Reverse-phase LC-MS metabolites in feces of pregnant mice on a normal diet (lysophospholipid-rich acquisition)

Feces from untreated pregnant mice on a normal diet were profiled by reverse-phase liquid chromatography with high-resolution Orbitrap mass spectrometry. These mice are the control group in a study of how a low-folate diet combined with methotrexate, an inhibitor of folate metabolism, reshapes the maternal gut microbiota and metabolome in a model of fetal neural tube defects.

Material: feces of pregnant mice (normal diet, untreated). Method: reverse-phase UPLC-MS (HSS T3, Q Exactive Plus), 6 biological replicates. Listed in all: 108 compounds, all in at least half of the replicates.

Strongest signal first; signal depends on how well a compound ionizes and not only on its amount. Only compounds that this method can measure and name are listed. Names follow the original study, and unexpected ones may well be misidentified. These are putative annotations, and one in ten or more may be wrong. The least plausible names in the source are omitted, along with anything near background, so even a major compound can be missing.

- LPE P-16:0
- LPE P-18:0
- LPC O-16:0
- LPC O-18:1
- LPC 16:0
- Isoleucine
- LPC 18:1
- LPC 18:2
- LPC 18:0
- Creatine
- LPC 20:4
- LPE 18:2
- MG 18:2
- LPE 18:1
- LPE 16:0
- LPE 18:0
- Glutamic acid
- LPC 22:6
- Proline
- Cholic acid
- LPE 20:4
- LPE 22:6
- LPE 15:0
- MG 18:1
- Arachidonic acid
- Lysine
- Citrulline
- Phytosphingosine
- Carnitine
- MG 20:4
- Inosine
- Taurine
- Sphingosine
- LPC 16:1
- Urobilin
- Chenodeoxycholic acid
- N-Acetylneuraminic acid
- CAR 16:0
- Stercobilinogen
- Guanosine
- LPE 16:1
- CAR 2:0
- Thiamine
- Histidine
- Glycerophosphoethanolamine
- CAR 18:0
- Phosphocholine
- 5-Hydroxyindoleacetic acid
- MG 16:0
- 9,10-DiHOME
- Taurocholic acid
- Palmitoylethanolamide
- Palmitamide
- Tauroursodeoxycholic acid
- Uracil
- CAR 4:0
- Soyasaponin I
- 12,13-DiHOME
- Sphinganine
- N6-Acetyllysine
- Taurodeoxycholic acid
- Protoporphyrin IX
- Stearoyl ethanolamide
- Genistein
- Thymidine
- LPC 14:0
- CAR 3:0
- N-Acetylglutamic acid
- N-Acetylmethionine
- Serine
- Adenine
- CMP
- Leu-Val
- Leu-Pro
- Ala-Leu
- 7-Methylguanine
- CAR 14:0
- N2,N2-Dimethylguanosine
- Muramic acid
- 2-Methylbutyrylcarnitine
- CAR 16:1
- Phe-Gly
- Docosapentaenoic acid
- Ala-Thr
- Thr-Pro
- Equol
- Thr-Ile
- 3-Hydroxyisovalerylcarnitine
- Phe-Ala
- Coproporphyrin III
- Ser-Phe
- Methionine sulfoxide
- Pyropheophorbide a
- Ala-Ile
- Enterolactone
- Leu-Arg
- Nicotinamide
- Phe-Val
- Kynurenine
- Phe-Asp
- Ala-Phe
- Indole-3-propionic acid
- 12-Ketodeoxycholic acid
- N-Acetylphenylalanine
- Phe-Gln
- Hippuric acid
- Phenylacetylglycine
- CAR 6:0

Lysophosphatidylcholines and lysophosphatidylethanolamines fill the top of the list, including ether-linked forms such as LPE P-16:0 and LPC O-16:0. Urobilin and stercobilinogen, formed when gut bacteria reduce bilirubin from host heme breakdown, are present. The plant compounds genistein, soyasaponin I and pyropheophorbide a most likely come from the chow.